== Hexose diphosphate ==

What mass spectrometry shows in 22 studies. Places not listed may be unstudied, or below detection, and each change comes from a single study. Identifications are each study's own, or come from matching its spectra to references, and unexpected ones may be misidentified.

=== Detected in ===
brain (Mus musculus) | 2 studies
cultured cells (Saccharomyces cerevisiae) | 2 studies
head (Drosophila melanogaster) | 1 study
HEK293 cells (Homo sapiens) | 1 study
monocytes (Homo sapiens) | 1 study
bronchial epithelial lining fluid (Homo sapiens) | 1 study
Ramos cells (Homo sapiens) | 1 study
B cells (Homo sapiens) | 1 study
B cells (Homo sapiens with Human gammaherpesvirus 4) | 1 study
PC-3M cells (Homo sapiens) | 1 study
patient-derived xenograft tumor (Homo sapiens with Mus musculus) | 1 study
MCF-7 cells (Homo sapiens) | 1 study
MDA-MB-231 cells (Homo sapiens) | 1 study
glioblastoma xenograft (Homo sapiens with Mus musculus) | 1 study
MSIE cells (Mus musculus) | 1 study
cecal contents (Mus musculus) | 1 study
gastrocnemius muscle (Mus musculus) | 1 study
embryonic stem cells (Mus musculus) | 1 study
placenta (Mus musculus) | 1 study
cerebral cortex (Mus musculus) | 1 study
embryonic fibroblasts (Mus musculus) | 1 study
striatum (Mus musculus) | 1 study
heart (Mus musculus) | 1 study
quadriceps muscle (Mus musculus) | 1 study
liver (Mus musculus) | 1 study
cultured cells (Streptococcus pneumoniae) | 1 study

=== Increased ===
postnatal day 56 vs postnatal day 21, vehicle-treated [mid-brain segment including basal ganglia of C57BL/6 mice]: 3.3× (n=6)
manganese stress vs untreated [Streptococcus pneumoniae D39 cells grown in chemically defined medium]: 2.2× (n=6)

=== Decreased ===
spxB mutant vs wild type [Streptococcus pneumoniae D39 cells grown in chemically defined medium]: 16× (n=6)
lctO mutant vs wild type [Streptococcus pneumoniae D39 cells grown in chemically defined medium]: 7.2× (n=6)
spxB lctO double mutant vs wild type [Streptococcus pneumoniae D39 cells grown in chemically defined medium]: 30× (n=6)
redeye mutant vs iso31 control [heads of mixed-sex adult Drosophila melanogaster on the iso31 background]: 2× (n=5)

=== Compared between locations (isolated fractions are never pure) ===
ipsilateral vs contralateral hemisphere, 1 day after stroke [brain tissue (cortex, hippocampus and thalamus) of male C57BL/6J mice]: 1.7× higher (n=7)